## Urea

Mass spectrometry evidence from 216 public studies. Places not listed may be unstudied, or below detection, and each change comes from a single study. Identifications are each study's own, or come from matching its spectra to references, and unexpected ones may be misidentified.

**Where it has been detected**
* blood plasma (Homo sapiens) | 24 studies
* blood serum (Homo sapiens) | 20 studies
* blood serum (Mus musculus) | 15 studies
* urine (Homo sapiens) | 7 studies
* liver (Mus musculus) | 7 studies
* feces (Mus musculus) | 6 studies
* brain (Mus musculus) | 4 studies
* blood plasma (Mus musculus) | 4 studies
* saliva (Homo sapiens) | 3 studies
* feces (Homo sapiens) | 3 studies
* heart (Mus musculus) | 3 studies
* gastrocnemius muscle (Mus musculus) | 3 studies
* blood serum (Rattus norvegicus) | 3 studies
* cultured cells (Staphylococcus aureus) | 3 studies
* root (Arabidopsis thaliana) | 2 studies
* shoot (Arabidopsis thaliana) | 2 studies
* leaf (Arabidopsis thaliana) | 2 studies
* milk (Bos taurus) | 2 studies
* breast milk (Homo sapiens) | 2 studies
* kidney (Mus musculus) | 2 studies
* cerebral cortex (Mus musculus) | 2 studies
* immortalized bone marrow-derived macrophages (Mus musculus) | 2 studies
* quadriceps muscle (Mus musculus) | 2 studies
* bone marrow-derived macrophages (Mus musculus) | 2 studies
* blood plasma (Rattus norvegicus) | 2 studies
* liver (Rattus norvegicus) | 2 studies
* tuber (Solanum tuberosum) | 2 studies
* blood serum (Sus scrofa) | 2 studies
* salivary gland (Aedes aegypti) | 1 study
* cultured cells (Alexandrium sp.) | 1 study
* seed (Amaranthus caudatus) | 1 study
* seed (Amaranthus cruentus) | 1 study
* seed (Amaranthus hypochondriacus) | 1 study
* cultured cells (Amphidinium sp.) | 1 study
* seedling (Arabidopsis thaliana) | 1 study
* aerial parts (Arabidopsis thaliana) | 1 study
* seed (Arabidopsis thaliana) | 1 study
* root (Arachis hypogaea) | 1 study
* shoot (Arachis hypogaea) | 1 study
* coelomic fluid (Azumapecten farreri) | 1 study
* blood serum (Bos taurus) | 1 study
* blood plasma (Bos taurus) | 1 study
* cultured cells (Candida albicans) | 1 study
* cultured cells (Candida glabrata) | 1 study
* blood plasma (Canis lupus familiaris) | 1 study
* cultured cells (Chaetoceros sp.) | 1 study
* cultured cells (Chlamydomonas reinhardtii) | 1 study
* needle (Cryptomeria fortunei) | 1 study
* leaf (Cucumis sativus) | 1 study
* cultured cells (Ditylum sp.) | 1 study
* cultured cells (Dunaliella sp.) | 1 study
* brain (Eleutheronema tetradactylum) | 1 study
* liver (Eleutheronema tetradactylum) | 1 study
* cultured cells (Emiliania huxleyi) | 1 study
* blood plasma (Equus caballus) | 1 study
* cultured cells (Escherichia coli) | 1 study
* fruit peel (Garcinia mangostana) | 1 study
* tempeh (Glycine max with Rhizopus sp.) | 1 study
* HEK293 cells (Homo sapiens) | 1 study
* iPSC-derived cardiomyocytes (Homo sapiens) | 1 study
* HCT116 cells (Homo sapiens) | 1 study
* H1792 cells (Homo sapiens) | 1 study
* colostrum (Homo sapiens) | 1 study
* U2OS cells (Homo sapiens) | 1 study
* diabetic foot ulcer (Homo sapiens with Staphylococcus aureus) | 1 study
* THLE-2 cells (Homo sapiens) | 1 study
* seminal plasma (Homo sapiens) | 1 study
* biliary organoids (Homo sapiens) | 1 study
* bronchial epithelial lining fluid (Homo sapiens) | 1 study
* nasal lavage fluid (Homo sapiens) | 1 study
* sputum (Homo sapiens) | 1 study
* Ramos cells (Homo sapiens) | 1 study
* PC-3M cells (Homo sapiens) | 1 study
* blood plasma (Homo sapiens with Plasmodium falciparum) | 1 study
* skin (Homo sapiens) | 1 study
* patient-derived xenograft tumor (Homo sapiens with Mus musculus) | 1 study
* breast tumor (Homo sapiens) | 1 study
* meconium (Homo sapiens) | 1 study
* SCC13 cells (Homo sapiens) | 1 study
* semen (Homo sapiens) | 1 study
* HSC-3 cells (Homo sapiens) | 1 study
* glioblastoma xenograft (Homo sapiens with Mus musculus) | 1 study
* nasal mucus (Homo sapiens) | 1 study
* Jurkat cells (Homo sapiens) | 1 study
* MOLT-16 cells (Homo sapiens) | 1 study
* ascending aorta (Homo sapiens) | 1 study
* colorectum (Homo sapiens) | 1 study
* THP-1 cells (Homo sapiens) | 1 study
* pancreas (Homo sapiens) | 1 study
* synovial fluid (Homo sapiens) | 1 study
* anterior insular cortex (Macaca fascicularis) | 1 study
* parietal cortex (Macaca fascicularis) | 1 study
* primary visual cortex (Macaca fascicularis) | 1 study
* testis (Mus musculus) | 1 study
* heart left ventricle (Mus musculus) | 1 study
* hepatocellular carcinoma (Mus musculus) | 1 study
* 4T1 tumor (Mus musculus) | 1 study
* mammary epithelial organoids (Mus musculus) | 1 study
* lung (Mus musculus) | 1 study
* cecal content (Mus musculus) | 1 study
* intestinal contents (Mus musculus) | 1 study
* intestinal contents (Mus musculus with Escherichia coli) | 1 study
* epididymal white adipose tissue (Mus musculus) | 1 study
* skeletal muscle (Mus musculus) | 1 study
* visceral white adipose tissue (Mus musculus) | 1 study
* prostate (Mus musculus) | 1 study
* placenta (Mus musculus) | 1 study
* fetal serum (Mus musculus) | 1 study
* Th1 cells (Mus musculus) | 1 study
* entorhinal cortex (Mus musculus) | 1 study
* primary visual cortex (Mus musculus) | 1 study
* induced renal tubular epithelial cells (Mus musculus) | 1 study
* mIMCD-3 cells (Mus musculus) | 1 study
* colon contents (Mus musculus) | 1 study
* striatum (Mus musculus) | 1 study
* RAW264.7 cells (Mus musculus) | 1 study
* spleen (Mus musculus) | 1 study
* spleen (Mus musculus with Vibrio parahaemolyticus) | 1 study
* leaf (Nicotiana tabacum) | 1 study
* head kidney monocytes/macrophages (Oreochromis niloticus) | 1 study
* longissimus dorsi muscle (Oryctolagus cuniculus) | 1 study
* seed (Oryza sativa) | 1 study
* longissimus dorsi muscle (Ovis aries) | 1 study
* colonic contents (Ovis aries) | 1 study
* hepatopancreas (Penaeus vannamei) | 1 study
* cultured cells (Phaeodactylum tricornutum) | 1 study
* leaf (Piper sarmentosum) | 1 study
* flower (Piper sarmentosum) | 1 study
* fruit (Piper sarmentosum) | 1 study
* root (Piper sarmentosum) | 1 study
* stem (Piper sarmentosum) | 1 study
* leaf (Pisum sativum) | 1 study
* phloem (Populus tremula) | 1 study
* cambium (Populus tremula) | 1 study
* expanding xylem (Populus tremula) | 1 study
* mature xylem (Populus tremula) | 1 study
* cultured cells (Prymnesium sp.) | 1 study
* kidney (Rattus norvegicus) | 1 study
* NRK-49F cells (Rattus norvegicus) | 1 study
* ovary (Solanum lycopersicum) | 1 study
* whole plant (Spirodela polyrhiza) | 1 study
* embryo (Strongylocentrotus purpuratus) | 1 study
* oocytes (Sus scrofa) | 1 study
* liver (Sus scrofa) | 1 study
* heart (Sus scrofa) | 1 study
* cultured cells (Thalassiosira sp.) | 1 study
* spike (Triticum aestivum) | 1 study
* grain flour (Triticum aestivum) | 1 study
* agricultural soil (microbial community) | 1 study
* grassland soil (microbial community) | 1 study
* hot spring microbial mat (microbial community) | 1 study
* rhizosphere soil (microbial community with Glycine max) | 1 study

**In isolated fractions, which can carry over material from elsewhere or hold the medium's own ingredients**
* seedling, exudate (Arabidopsis thaliana) | 1 study
* blood plasma, extracellular vesicles (Homo sapiens) | 1 study
* End1/E6E7 cells, culture medium (Homo sapiens with Gardnerella vaginalis) | 1 study
* End1/E6E7 cells, culture medium (Homo sapiens with Lactobacillus crispatus) | 1 study
* VK2/E6E7 cells, culture medium (Homo sapiens with Gardnerella vaginalis) | 1 study
* VK2/E6E7 cells, culture medium (Homo sapiens with Lactobacillus crispatus) | 1 study
* HCE-T cells, culture medium (Homo sapiens) | 1 study
* cultured cells, culture medium (Lacticaseibacillus rhamnosus) | 1 study
* leaf surface, surface exudates (Lactuca sativa with Escherichia coli) | 1 study
* MSIE cells, culture medium (Mus musculus) | 1 study
* mammary epithelial organoids, culture medium (Mus musculus) | 1 study
* mammary gland, culture medium (Mus musculus) | 1 study
* adipocytes differentiated from stromal vascular cells, culture medium (Mus musculus) | 1 study
* feces, supernatant (Mus musculus) | 1 study

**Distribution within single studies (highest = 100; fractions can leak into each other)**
* Populus tremula: phloem 100, cambium 69, expanding xylem 45, mature xylem 20

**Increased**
* forskolin (1 µM, days 5–6 of differentiation) vs untreated, in serum-free medium conditioned for 24 h on white adipocytes differentiated in culture from adipose stromal vascular cells of C57BL/6J mice: 1.7× (n=3)
* calorie restriction (fasted overnight) vs ad libitum feeding (not fasted), in blood serum of 87-week-old female C57BL/6J mice: 1.6× (n=8)
* postnatal day 56 vs postnatal day 21, vehicle-treated, in mid-brain segment including basal ganglia of C57BL/6 mice: 1.8× (n=6)
* ASN2 deletion vs wild type, both 3 h in DMEM, in Candida glabrata cells incubated in DMEM: 2.8× (n=6)
* nitrogen deprivation 12 h vs 0 h, in cell-wall deficient Chlamydomonas reinhardtii CC-400 cw15 cells grown in light in TAP medium: 2.4× (n=3)
* nitrogen deprivation 24 h vs 0 h, in cell-wall deficient Chlamydomonas reinhardtii CC-400 cw15 cells grown in light in TAP medium: 6.1× (n=3)
* antibiotic treatment vs untreated, in feces of female C57BL/6J mice: 240× (n=8)
* hemocyanin RNAi knockdown vs EGFP dsRNA control, in hepatopancreas of Pacific white shrimp (Penaeus vannamei): 4.3× (n=10)
* Rhizophagus irregularis inoculation vs uninoculated, 42 days, in youngest fully developed leaves of pea (Pisum sativum cv. Finale) plants grown under phosphate deficiency: 7.3× (n=6)
* tumor (oncogenes induced) vs normal (never induced), in spent culture medium of 3D organoids grown from primary mammary epithelial cells of TetO-cMYC/TetO-Neu/MMTV-rtTA mice: 2.5× (n=4)
* residual (oncogenes induced then withdrawn) vs normal (never induced), in spent culture medium of 3D organoids grown from primary mammary epithelial cells of TetO-cMYC/TetO-Neu/MMTV-rtTA mice: 2.4× (n=4)
* regressed-tumor residual glands vs healthy wild-type glands, in culture medium of mammary gland explants from TetO-cMYC/TetO-Neu/MMTV-rtTA model mice cultured for 8 h: 2.2× (n=3)
* cultivar Emerald Tassels vs Coral Fountain, in mature grains of Amaranthus caudatus: 6.2× (n=3)
* salt stress then 3-day recovery vs no salt, in shoots of hydroponically grown peanut (Arachis hypogaea cv. Luhua 14) seedlings: 3.2× (n=6)
* deoxynivalenol vs water mock at 24 h, cultivar Remus, in treated spikelets with rachis from flowering ears of Triticum aestivum: 1.8× (n=5)
* deoxynivalenol vs water mock at 48 h, cultivar Remus, in treated spikelets with rachis from flowering ears of Triticum aestivum: 2.4× (n=5)
* deoxynivalenol vs water mock at 24 h, near-isogenic line C3, in treated spikelets with rachis from flowering ears of Triticum aestivum: 2.2× (n=5)
* deoxynivalenol vs water mock at 48 h, near-isogenic line C3, in treated spikelets with rachis from flowering ears of Triticum aestivum: 1.7× (n=5)
* deoxynivalenol vs water mock at 48 h, near-isogenic line C4, in treated spikelets with rachis from flowering ears of Triticum aestivum: 1.8× (n=5)
* sonication 15 min at 20 °C vs no sonication, in tempe made from Glycine max soybeans fermented with a Rhizopus starter: 2.2× (n=3)
* sonication 30 min at 20 °C vs no sonication, in tempe made from Glycine max soybeans fermented with a Rhizopus starter: 2.7× (n=3)
* sonication 45 min at 20 °C vs no sonication, in tempe made from Glycine max soybeans fermented with a Rhizopus starter: 1.6× (n=3)

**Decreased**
* acute GvHD onset vs no GvHD, both after allogeneic stem cell transplant, in EDTA blood plasma of adults: 1.6× (n=12)
* M-CSF vs GM-CSF differentiation (7 days), in bone marrow-derived macrophages of C57BL/6J mice: 43× (n=6)
* human serum vs RPMI medium, in Staphylococcus aureus strain BPH2900 cells: 2.1× (n=6)
* 6 months vs baseline (under 16 weeks), vaginally delivered non-allergic infants, in feces of human infants at risk of allergy: 2.6× (n=39)
* 12 months vs 6 months, vaginally delivered non-allergic infants, in feces of human infants at risk of allergy: 5.1× (n=39)
* late morning (11:00 h) vs predawn (03:00 h), in top 5 mm of a hot spring chlorophototrophic microbial mat (Mushroom Spring, Yellowstone): 1.8× (n=3)
* enolase (los2) mutant vs wild type, in mature rosette leaves of 35-day-old Arabidopsis thaliana Col-0 plants grown in short days: 1.8× (n=6)
* yogurt (fermented) vs non-fermented milk, in lyophilized dairy products made from cow's milk: 5.3× (n=5)
* cultivar Hopi Red Dye vs Golden Giant, in mature grains of Amaranthus cruentus: 2.6× (n=3)
* primed heat (38 °C then 45 °C) vs unstressed control, in whole 11-day-old Arabidopsis thaliana Col-0 seedlings grown on agar plates: 2.7× (n=3)
* water deficit (2 h air desiccation) vs unstressed control, in whole 11-day-old Arabidopsis thaliana Col-0 seedlings grown on agar plates: 2.4× (n=3)
* 2-day recovery after heat vs unstressed control, in whole 11-day-old Arabidopsis thaliana Col-0 seedlings grown on agar plates: 3.8× (n=3)
* acute wound edge day 7 vs unwounded skin, in skin biopsies from the lower leg of older human adults: 1.7× (n=13)
* deoxynivalenol vs water mock at 48 h, parent line CM, in treated spikelets with rachis from flowering ears of Triticum aestivum: 1.7× (n=5)
* deoxynivalenol vs water mock at 96 h, parent line CM, in treated spikelets with rachis from flowering ears of Triticum aestivum: 2.3× (n=5)
* deoxynivalenol vs water mock at 96 h, near-isogenic line C1, in treated spikelets with rachis from flowering ears of Triticum aestivum: 1.9× (n=5)
* CE3027 scion vs CE3130 scion, both on CE3130 rootstock, in tubers of greenhouse-grown diploid potato lines: 1.5× (n=5)
* CE3130 scion vs CE3027 scion, both on CE3027 rootstock, in tubers of greenhouse-grown diploid potato lines: 1.6× (n=5)